**PC P-18:1_22:6**

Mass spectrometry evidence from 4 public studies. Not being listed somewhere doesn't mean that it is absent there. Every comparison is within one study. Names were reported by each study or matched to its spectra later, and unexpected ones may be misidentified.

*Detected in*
  blood plasma (Bos taurus)	1 study
  blood serum (Homo sapiens)	1 study
  heart (Mus musculus)	1 study
  blood serum (Rattus norvegicus)	1 study